## Lipids detected in abdominal subcutaneous adipose tissue of adult female Small-tail Han sheep

Subcutaneous fat was taken from the ventral lower abdomen, close to the midline, of two-year-old female Small-tail Han sheep, a Chinese fat-tailed breed. Lipids were surveyed by untargeted reversed-phase LC-MS in negative-ion mode, which captures free fatty acids and phospholipids but not storage triglycerides.

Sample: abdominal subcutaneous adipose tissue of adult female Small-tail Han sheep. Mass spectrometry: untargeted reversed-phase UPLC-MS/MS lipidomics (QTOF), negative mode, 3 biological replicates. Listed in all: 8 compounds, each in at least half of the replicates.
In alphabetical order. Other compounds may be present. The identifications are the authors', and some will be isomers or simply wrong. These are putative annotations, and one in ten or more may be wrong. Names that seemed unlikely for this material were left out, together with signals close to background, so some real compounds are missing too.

9,10-DiHOME; Oleic acid; PA 18:1_18:1; PE P-18:0/22:4; PE P-18:0_22:6; PS 18:0_20:4; Stearic acid; Taurine.

The detected compounds include free oleic and stearic acids, ethanolamine plasmalogens carrying polyunsaturated chains, and a stearoyl-arachidonoyl phosphatidylserine. In ruminants, rumen microbes hydrogenate dietary unsaturated fatty acids, which helps explain why stearic acid features among the free fatty acids.